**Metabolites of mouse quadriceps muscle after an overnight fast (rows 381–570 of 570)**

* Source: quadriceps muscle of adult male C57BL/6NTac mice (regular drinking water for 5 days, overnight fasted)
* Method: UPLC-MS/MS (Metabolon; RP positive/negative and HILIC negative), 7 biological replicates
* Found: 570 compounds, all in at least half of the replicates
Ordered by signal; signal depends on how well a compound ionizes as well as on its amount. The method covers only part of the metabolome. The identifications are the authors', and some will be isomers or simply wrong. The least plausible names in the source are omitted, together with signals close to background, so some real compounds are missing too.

381. CDP-ethanolamine
382. FA 12:1
383. S-Methylcysteine
384. UDP-glucose
385. LPG 18:1 (tentative)
386. Methylguanidine
387. N-Acetylglucosaminylasparagine
388. LPE 20:4 (tentative)
389. MG 22:6 (tentative)
390. LPC 20:4 (tentative)
391. N-Glycolylneuraminic acid
392. SM 41:2;O2 (tentative)  found in 5 of 7
393. Ribitol
394. Cer 18:2;O2/16:0 (tentative)
395. Deoxyuridine
396. UDP-galactose
397. gamma-Glu-Val
398. 3-Hydroxyisovaleric acid
399. LPG 16:0 (tentative)
400. LPC 18:3 (tentative)
401. 3-Hydroxybutyrylglycine
402. Guanine
403. CMP-N-acetylneuraminic acid
404. Pyridoxal 5'-phosphate
405. Pseudouridine
406. CAR 4:1
407. Serotonin
408. DG 16:0_18:1 (tentative)  found in 5 of 7
409. Sphinganine
410. 2-Oxoarginine (tentative)
411. N-Acetylneuraminic acid
412. Uracil
413. SM 38:2;O2 (tentative)
414. UDP
415. PG 16:0_16:0
416. C-Glycosyltryptophan
417. Adenosine 3',5'-diphosphate
418. Glucose 6-phosphate
419. Indoxyl sulfate
420. Maltotetraose
421. Leu-Gly
422. Stearidonic acid
423. 7-Methylguanine
424. 2,3-Dihydroxy-2-methylbutanoic acid
425. Mannose 6-phosphate  found in 6 of 7
426. MG 20:4  found in 5 of 7
427. CAR 22:4 (tentative)
428. 3-Amino-2-piperidone
429. Arabitol or Xylitol
430. Orotidine
431. DG 18:0_18:2 (tentative)  found in 4 of 7
432. Gly-Leu
433. 1-Carboxyethylleucine
434. Dihydrouridine
435. 3-Methylhistidine
436. Galactose 1-phosphate
437. epsilon-(gamma-Glutamyl)lysine
438. Isovalerylglycine
439. Hydroxytrimethyllysine (tentative)
440. Phe-Gly
441. UTP  found in 6 of 7
442. Corticosterone
443. 2-Hydroxy-3-methylpentanoic acid
444. Taurocholic acid  found in 6 of 7
445. DG 18:2_20:4 (tentative)  found in 4 of 7
446. N-Stearoylserine (tentative)
447. DG 16:1_18:2 (tentative)  found in 5 of 7
448. N-Palmitoyltaurine
449. N-Stearoyltaurine
450. Glycerophosphoinositol (tentative)
451. Coenzyme A
452. N-Acetyl-beta-alanine
453. ATP  found in 6 of 7
454. 1-Methyl-4-imidazoleacetic acid
455. 2-Hydroxyadipic acid
456. Chiro-inositol
457. Glutaric acid  found in 6 of 7
458. NADH
459. Val-Gly
460. AICAR
461. N-Formylmethionine
462. Isocitric lactone
463. 1-Carboxyethylvaline
464. Methylsuccinic acid  found in 6 of 7
465. Val-Leu
466. CDP
467. FA 24:6
468. 2-Hydroxyisocaproic acid
469. N-Acetylasparagine
470. 2-Oxoadipic acid
471. LPS 18:0 (tentative)
472. Leu-Gln (tentative)
473. LPC P-16:0 (tentative)
474. Cholest-4-en-3-one
475. Butyrylglycine  found in 6 of 7
476. Thiamine monophosphate  found in 6 of 7
477. LPE 18:0 (tentative)  found in 6 of 7
478. 2'-O-Methylcytidine
479. 12-HETE  found in 5 of 7
480. UDP-glucuronic acid
481. Methionine sulfone
482. 2-Butenoylglycine  found in 6 of 7
483. 3-Hydroxydecanoic acid
484. 2-Aminoadipic acid  found in 6 of 7
485. gamma-Glu-Leu
486. 14-HDoHE or 17-HDoHE  found in 6 of 7
487. LPI 16:0 (tentative)
488. N-Acetylleucine
489. p-Cresol glucuronide (tentative)
490. Linoleoyl ethanolamide
491. Ile-Gly
492. Imidazolepropionic acid  found in 6 of 7
493. Indolelactic acid
494. Biliverdin
495. Isocaproylglycine  found in 6 of 7
496. N-Oleoyl taurine
497. 3-Hydroxy-2-ethylpropionic acid  found in 4 of 7
498. LPC 24:0  found in 4 of 7
499. Pentonic acid (tentative)  found in 5 of 7
500. 3-Hydroxydodecanoic acid
501. Ala-Leu  found in 6 of 7
502. Glucuronic acid
503. 5-Methylcytidine
504. Phenyllactic acid
505. Gluconic acid  found in 4 of 7
506. 2-Methylcitric acid or Homocitric acid
507. MG 20:3  found in 5 of 7
508. LPA 16:0  found in 6 of 7
509. FA 22:2
510. 1-Carboxyethylphenylalanine
511. 5-Methylthioribose
512. S-Methylmethionine  found in 6 of 7
513. PRPP
514. Formiminoglutamic acid  found in 4 of 7
515. N-Acetylglucosaminitol
516. Val-Gln  found in 5 of 7
517. LPI 18:1
518. 3-Methylcytidine  found in 6 of 7
519. 12,13-DiHOME  found in 6 of 7
520. Tauromuricholic acid  found in 6 of 7
521. Hippuric acid  found in 5 of 7
522. Salicylic acid  found in 5 of 7
523. CoA-glutathione (tentative)
524. Nicotinamide riboside  found in 6 of 7
525. MG 18:3  found in 5 of 7
526. CAR 9:0
527. N-Acetylcysteine
528. Thiamine  found in 6 of 7
529. N-Linoleoyltaurine (tentative)
530. N-Acetylphenylalanine
531. 2-Aminooctanoic acid
532. cAMP
533. 5-Hydroxylysine
534. CTP  found in 5 of 7
535. 4-Hydroxyphenylpyruvic acid  found in 6 of 7
536. Deoxycholic acid  found in 6 of 7
537. N6-Acetyllysine
538. gamma-Glu-Glu  found in 5 of 7
539. Deoxyguanosine  found in 5 of 7
540. Deoxyadenosine  found in 6 of 7
541. Dephospho-CoA
542. Deoxyinosine  found in 6 of 7
543. 5-Methyl-2'-deoxycytidine  found in 5 of 7
544. 4-Pyridoxic acid  found in 4 of 7
545. Pantetheine
546. N1-Acetylspermidine or N8-Acetylspermidine  found in 4 of 7
547. 4-Hydroxynonenal glutathione  found in 6 of 7
548. N-Acetylglucosamine 1-phosphate  found in 6 of 7
549. 1-Carboxyethylisoleucine
550. 1-Methylinosine
551. FMN
552. S-Lactoylglutathione  found in 6 of 7
553. Phe-Ala
554. CAR 6:0;DC  found in 4 of 7
555. N-Acetylmethionine sulfoxide  found in 5 of 7
556. 3-Phosphoglyceric acid
557. gamma-Glu-Lys
558. Tyr-Gly  found in 6 of 7
559. gamma-Glu-His  found in 5 of 7
560. dTMP  found in 5 of 7
561. Cysteine-glutathione disulfide  found in 4 of 7
562. Taurodeoxycholic acid  found in 5 of 7
563. Succinyladenosine  found in 4 of 7
564. N-Acetylputrescine  found in 6 of 7
565. S-Methylglutathione  found in 4 of 7
566. 5-Methyluridine
567. Pyridoxamine  found in 4 of 7
568. N-Acetyl-1-methylhistidine (tentative)  found in 4 of 7
569. dAMP  found in 5 of 7
570. Acetyl-CoA  found in 4 of 7